Metabolites detected in gills of low-salinity-acclimated Pacific white shrimp (Penaeus vannamei) with and without ammonia stress

Pacific white shrimp were moved stepwise from seawater to 5 ppt salinity and then held in clean water or exposed to 42.32 mg/L ammonia nitrogen, the 96-hour median lethal concentration, for 12, 48 or 96 hours. Gill tissue from individual shrimp was extracted with cold methanol, acetonitrile and water and profiled by untargeted hydrophilic-interaction LC-MS. Gills are the shrimp's main site of ammonia excretion and salt regulation, so they are where high external ammonia and low salinity act together. This list combines the compounds named across all control and exposed groups.

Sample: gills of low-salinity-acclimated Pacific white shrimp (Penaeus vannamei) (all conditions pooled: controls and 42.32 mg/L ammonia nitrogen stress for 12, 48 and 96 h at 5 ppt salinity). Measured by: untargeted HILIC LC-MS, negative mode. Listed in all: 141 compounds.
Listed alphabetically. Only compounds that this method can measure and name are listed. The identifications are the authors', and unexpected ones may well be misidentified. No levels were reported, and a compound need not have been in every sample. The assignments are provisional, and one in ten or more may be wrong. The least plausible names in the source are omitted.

  2-Hydroxybutyric acid
  2-Hydroxyglutaric acid
  2-Oxoadipic acid
  2-Oxoglutaric acid
  3-Methyl-2-oxobutanoic acid
  3-Phosphoglyceric acid
  ADP
  Ala-Arg
  Ala-Asp
  Ala-Gln
  Ala-Glu
  Ala-Pro
  Ala-Trp
  Alanine
  Arg-His
  Arg-Val
  Asn-Asp
  Asparagine
  Aspartic acid
  CDP-choline
  CDP-ethanolamine
  Citric acid
  Citrulline
  Cystathionine
  Cystine
  Cytidine
  Deoxycytidine
  Deoxyguanosine
  Deoxyinosine
  dTMP
  FA 18:3
  FA 20:2
  FA 22:6
  gamma-Glu-Glu
  Gln-Gln
  Glutamine
  Glycerophosphoethanolamine
  Glycerophosphoric acid
  Glycine
  GMP
  Guanosine
  Histidine
  IMP
  Inosine
  Ketoleucine
  Kynurenine
  Lactic acid
  Lauric acid
  Leu-Asn
  Leu-Gln
  Leu-Glu
  Leu-Lys
  Leu-Thr
  Leu-Trp
  Leucine
  Linoleic acid
  LPC 18:2
  LPC 20:5
  LPE 16:0
  LPE 18:0
  Lys-Gly
  Lys-Ile
  Lys-Lys
  Lys-Phe
  Malic acid
  Met-Gln
  Met-Ile
  Met-Lys
  Met-Phe
  Methionine
  Myristic acid
  N-Acetylglucosamine 1-phosphate
  Ornithine
  Palmitic acid
  Palmitoleic acid
  Pantothenic acid
  PE 18:0_18:2
  PE O-16:0/18:1
  PE P-16:0/22:6
  Pentadecanoic acid
  Phe-Arg
  Phe-Gln
  Phe-Glu
  Phe-Gly
  Phe-Phe
  Phenylalanine
  Pro-Ala
  Pro-Arg
  Pro-Asn
  Pro-Asp
  Pro-Gln
  Pro-Glu
  Pro-His
  Pro-Ile
  Proline
  PS 18:0_22:6
  Pyroglutamic acid
  Pyruvic acid
  S-Adenosylhomocysteine
  Ser-Ala
  Ser-Asp
  Ser-Glu
  Ser-Lys
  Ser-Phe
  Ser-Pro
  Ser-Thr
  Serine
  Taurine
  Thr-Gln
  Thr-Glu
  Thr-Lys
  Thr-Phe
  Thr-Thr
  Thymine
  Trehalose
  Trp-Pro
  Trp-Ser
  Tryptophan
  Tyr-Asp
  Tyr-Glu
  Tyr-Lys
  Tyr-Met
  Tyr-Pro
  Tyr-Thr
  Tyrosine
  UDP
  UDP-glucose
  Uracil
  Uric acid
  Val-Asn
  Val-Asp
  Val-His
  Val-Ile
  Val-Lys
  Val-Phe
  Val-Ser
  Val-Thr
  Val-Tyr
  Val-Val
  Valine
  Xanthine

The names span free amino acids, a large set of dipeptides, nucleosides and nucleotides, TCA-cycle acids such as citrate, 2-oxoglutarate and malate, the osmolyte taurine, and the disaccharide trehalose. Dipeptides assigned from accurate mass and fragments often cannot be told apart by sequence order or by leucine versus isoleucine, so those names are tentative. Gills are perfused with haemolymph, so some of these compounds may come from circulating fluid and not from gill cells themselves.